**1-Methylhistidine**

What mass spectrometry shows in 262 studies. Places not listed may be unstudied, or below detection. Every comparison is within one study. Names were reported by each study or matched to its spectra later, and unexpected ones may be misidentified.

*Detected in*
blood plasma (Homo sapiens) | 31 studies
blood serum (Homo sapiens) | 27 studies
blood serum (Mus musculus) | 27 studies
liver (Mus musculus) | 18 studies
feces (Homo sapiens) | 12 studies
feces (Mus musculus) | 10 studies
blood plasma (Mus musculus) | 9 studies
blood serum (Rattus norvegicus) | 9 studies
urine (Homo sapiens) | 5 studies
heart (Mus musculus) | 5 studies
brain (Mus musculus) | 4 studies
blood serum (Ovis aries) | 4 studies
cecal contents (Mus musculus) | 3 studies
intestinal contents (Mus musculus) | 3 studies
longissimus dorsi muscle (Ovis aries) | 3 studies
blood serum (Sus scrofa) | 3 studies
blood plasma (Bos taurus) | 2 studies
head (Drosophila melanogaster) | 2 studies
blood plasma (Gallus gallus) | 2 studies
blood serum (Gallus gallus) | 2 studies
cecal contents (Gallus gallus) | 2 studies
blood (Homo sapiens) | 2 studies
breast milk (Homo sapiens) | 2 studies
intestinal contents (Larimichthys crocea) | 2 studies
hippocampus (Mus musculus) | 2 studies
colon (Mus musculus) | 2 studies
gastrocnemius muscle (Mus musculus) | 2 studies
cerebral cortex (Mus musculus) | 2 studies
quadriceps muscle (Mus musculus) | 2 studies
liver (Rattus norvegicus) | 2 studies
kidney (Rattus norvegicus) | 2 studies
blood plasma (Sus scrofa) | 2 studies
skin (Ahaetulla prasina) | 1 study
leaf (Amaranthus caudatus) | 1 study
leaf (Amaranthus cruentus) | 1 study
leaf (Amaranthus hypochondriacus) | 1 study
jejunal contents (Anas platyrhynchos) | 1 study
skin (Anas platyrhynchos) | 1 study
whole body (Anopheles coluzzii with Plasmodium falciparum) | 1 study
coelomic fluid (Azumapecten farreri) | 1 study
midgut (Bombyx mori) | 1 study
rumen epithelium (Bos taurus) | 1 study
blood serum (Bos taurus) | 1 study
feces (Bos taurus) | 1 study
jejunal contents (Bos taurus) | 1 study
rectal contents (Bos taurus) | 1 study
rumen fluid (Bos taurus) | 1 study
ovary (Canis lupus familiaris) | 1 study
blood plasma (Canis lupus familiaris) | 1 study
blood plasma (Capra hircus) | 1 study
blood serum (Capra hircus) | 1 study
ovary (Capra hircus) | 1 study
uterus (Capra hircus) | 1 study
antler tip mesenchyme (Cervus nippon) | 1 study
whole body (Drosophila melanogaster) | 1 study
liver (Eleutheronema tetradactylum) | 1 study
intestine (Eleutheronema tetradactylum) | 1 study
blood plasma (Gallus gallus with Mycoplasma synoviae) | 1 study
HEK293 cells (Homo sapiens) | 1 study
liver (Homo sapiens) | 1 study
colorectal tumor (Homo sapiens) | 1 study
vagina (Homo sapiens) | 1 study
colostrum (Homo sapiens) | 1 study
HepG2 cells (Homo sapiens) | 1 study
stomach (Homo sapiens) | 1 study
colon (Homo sapiens) | 1 study
left atrial appendage (Homo sapiens) | 1 study
cerebrospinal fluid (Homo sapiens) | 1 study
thrombus (Homo sapiens) | 1 study
tear fluid (Homo sapiens) | 1 study
platelets (Homo sapiens) | 1 study
kidney (Homo sapiens) | 1 study
bronchial epithelial lining fluid (Homo sapiens) | 1 study
Ramos cells (Homo sapiens) | 1 study
PC-3M cells (Homo sapiens) | 1 study
skin (Homo sapiens) | 1 study
patient-derived xenograft tumor (Homo sapiens with Mus musculus) | 1 study
uterine fluid (Homo sapiens) | 1 study
MCF-7 cells (Homo sapiens) | 1 study
MDA-MB-231 cells (Homo sapiens) | 1 study
glioblastoma xenograft (Homo sapiens with Mus musculus) | 1 study
follicular fluid (Homo sapiens) | 1 study
pancreas (Homo sapiens) | 1 study
Panc 10.05 cells (Homo sapiens) | 1 study
ISE6 cells (Ixodes scapularis) | 1 study
ISE6 cells (Ixodes scapularis with Anaplasma phagocytophilum) | 1 study
ISE6 cells (Ixodes scapularis with Borrelia burgdorferi) | 1 study
ISE6 cells (Ixodes scapularis with Rickettsia buchneri) | 1 study
anterior insular cortex (Macaca fascicularis) | 1 study
parietal cortex (Macaca fascicularis) | 1 study
primary visual cortex (Macaca fascicularis) | 1 study
bone marrow mesenchymal stromal cells (Mus musculus) | 1 study
glioblastoma (Mus musculus) | 1 study
duodenal contents (Mus musculus) | 1 study
jejunal contents (Mus musculus) | 1 study
ileal contents (Mus musculus) | 1 study
colon contents (Mus musculus) | 1 study
lung (Mus musculus with Aspergillus fumigatus) | 1 study
heart left ventricle (Mus musculus) | 1 study
hepatocellular carcinoma (Mus musculus) | 1 study
jejunum (Mus musculus) | 1 study
medial prefrontal cortex (Mus musculus) | 1 study
4T1 tumor (Mus musculus) | 1 study
intestine (Mus musculus) | 1 study
left ventricle (Mus musculus) | 1 study
lung (Mus musculus) | 1 study
gut contents (Mus musculus) | 1 study
intestinal contents (Mus musculus with Escherichia coli) | 1 study
stomach (Mus musculus) | 1 study
lens (Mus musculus) | 1 study
epididymal white adipose tissue (Mus musculus) | 1 study
skeletal muscle (Mus musculus) | 1 study
visceral white adipose tissue (Mus musculus) | 1 study
fetal serum (Mus musculus) | 1 study
embryonic fibroblasts (Mus musculus) | 1 study
striatum (Mus musculus) | 1 study
bone marrow monocytes (Mus musculus) | 1 study
kidney (Mus musculus) | 1 study
aortic valve (Oryctolagus cuniculus) | 1 study
longissimus dorsi muscle (Oryctolagus cuniculus) | 1 study
abdominal aorta (Oryctolagus cuniculus) | 1 study
blood plasma (Ovis aries) | 1 study
feces (Panthera tigris altaica) | 1 study
colon (Rattus norvegicus) | 1 study
feces (Rattus norvegicus) | 1 study
myocardium (Rattus norvegicus) | 1 study
urine (Rattus norvegicus) | 1 study
feces (Sus scrofa) | 1 study
placenta (Sus scrofa) | 1 study
milk (Sus scrofa) | 1 study
heart (Sus scrofa) | 1 study
feces (Trachemys scripta elegans) | 1 study
semen (Tursiops truncatus) | 1 study
seminal plasma (Tursiops truncatus) | 1 study

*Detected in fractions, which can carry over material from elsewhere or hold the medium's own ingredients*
urine, extracellular vesicles (Homo sapiens) | 1 study
red blood cells, erythrocytes (Homo sapiens) | 1 study
MSIE cells, culture medium (Mus musculus) | 1 study

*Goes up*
blood serum of adults; anemia of chronic renal failure vs healthy controls: 6.9× (n=20)
fasting blood serum from adults; diabetic kidney disease vs controls: 4.6× (n=8)
serum of Sprague-Dawley rats; podophyllotoxin (20 mg/kg/day) vs control: 4× (n=7)
human feces; inflammatory bowel disease vs healthy controls: 28× (n=43)
liver of male ICR mice; tetracycline vs saline: 1.6× (n=7)
liver tissue of mice with MAFLD-associated hepatocellular carcinoma; intermittent fasting vs control: 1.9× (n=5)
ovaries of female Jining Gray goats; 2 months old vs newborn: 3.9× (n=5)
human PC-3M prostate cancer cells; KMT9α siRNA knockdown vs control siRNA (72 h): 2.7× (n=6)
skin of female Yulin black duck embryos; embryonic day 21 vs embryonic day 15: 1.9× (n=6)

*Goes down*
hippocampus of male C57BL/6J mice; Semen Cuscutae flavonoids 120 mg/kg daily vs saline, both under chronic unpredictable mild stress: 2.1× (n=6)
intestinal digesta of female ICR mice after antibiotic treatment and fecal microbiota transplantation; young-donor vs aged-donor fecal microbiota transplant, both in aged mice: 2.5× (n=6)
kidney of adult male C57BL/6 mice; unilateral ischemia-reperfusion vs sham surgery (day 10): 9.1× (n=4)
leaves of 2-month-old greenhouse-grown Amaranthus caudatus plants; cultivar Emerald Tassels vs Coral Fountain: 1.5× (n=3)
leaves of 2-month-old greenhouse-grown Amaranthus cruentus plants; cultivar Hopi Red Dye vs Golden Giant: 2.2× (n=3)